Panicein metabolites detected in whole Haliclona mucosa sponges collected in April in the northwestern Mediterranean

Whole specimens of the demosponge Haliclona mucosa were collected by SCUBA in April from a coralligenous habitat in the northwestern Mediterranean. They were freeze-dried and extracted with methanol/dichloromethane, and the extracts were profiled by reverse-phase liquid chromatography–mass spectrometry in positive mode. A sponge sample contains the animal together with its associated microbes, so its chemistry reflects the whole holobiont.

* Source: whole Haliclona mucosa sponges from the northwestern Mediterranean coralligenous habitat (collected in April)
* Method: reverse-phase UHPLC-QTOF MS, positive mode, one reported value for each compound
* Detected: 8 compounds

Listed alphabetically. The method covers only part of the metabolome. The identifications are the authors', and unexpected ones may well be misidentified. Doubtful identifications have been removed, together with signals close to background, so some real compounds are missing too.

* Panicein A
* Panicein A hydroquinone
* Panicein B2
* Panicein B3
* Panicein C
* Panicein D
* Panicein F1
* Panicein F2

Every compound on this list belongs to the panicein family, sesquiterpene hydroquinones and their quinone relatives that are characteristic specialized metabolites of this species. Identifications are putative, based on exact mass and an in-house library of sponge natural products. The list is not ranked by amount.